== Bile acid composition of colonic contents from male Sprague-Dawley rats on a standard low-fat diet ==

Male Sprague-Dawley rats, obtained at seven weeks of age, were fed a standard diet with 10% of energy from fat for 18 weeks after a one-week acclimatization. They served as the controls in a high-fat-diet dyslipidemia model. Colonic contents were collected at dissection, and the bile acids were quantified with a targeted LC-MS/MS panel against reference standards. Rodents make muricholic acids as primary bile acids alongside cholic and chenodeoxycholic acid, and gut bacteria deconjugate these and convert them into secondary bile acids.

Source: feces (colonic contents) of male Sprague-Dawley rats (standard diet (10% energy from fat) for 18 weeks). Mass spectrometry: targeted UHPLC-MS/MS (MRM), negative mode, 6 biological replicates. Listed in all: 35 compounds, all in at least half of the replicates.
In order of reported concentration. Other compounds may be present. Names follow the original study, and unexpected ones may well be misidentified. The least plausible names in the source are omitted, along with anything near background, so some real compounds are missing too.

Rank,Molecule,Seen in
1,Hyodeoxycholic acid,6/6
2,Deoxycholic acid,6/6
3,Isohyodeoxycholic acid,6/6
4,Lithocholic acid,6/6
5,omega-Muricholic acid,6/6
6,Isodeoxycholic acid,6/6
7,beta-Muricholic acid,6/6
8,Murideoxycholic acid,6/6
9,Chenodeoxycholic acid,6/6
10,Isoallolithocholic acid,6/6
11,12-Ketolithocholic acid,6/6
12,Isolithocholic acid,6/6
13,alpha-Muricholic acid,6/6
14,Cholic acid,6/6
15,Allocholic acid,6/6
16,Dehydrolithocholic acid,6/6
17,Glycohyodeoxycholic acid,6/6
18,Glycodeoxycholic acid,6/6
19,Taurocholic acid,6/6
20,Glycocholic acid,6/6
21,23-Nordeoxycholic acid,5/6
22,Ursocholic acid,6/6
23,Taurohyodeoxycholic acid,6/6
24,Hyocholic acid,3/6
25,Glycochenodeoxycholic acid,6/6
26,Isoursodeoxycholic acid,6/6
27,Taurochenodeoxycholic acid,6/6
28,Tauro-beta-muricholic acid,6/6
29,Glycolithocholic acid,6/6
30,Taurodeoxycholic acid,6/6
31,Tauro-alpha-muricholic acid,6/6
32,Taurolithocholic acid,6/6
33,Glycoursodeoxycholic acid,5/6
34,Tauroursodeoxycholic acid,6/6
35,Norcholic acid,4/6

Unconjugated secondary bile acids lead the list, chiefly hyodeoxycholic, deoxycholic and isohyodeoxycholic acid, which reflects extensive bacterial transformation in the large intestine.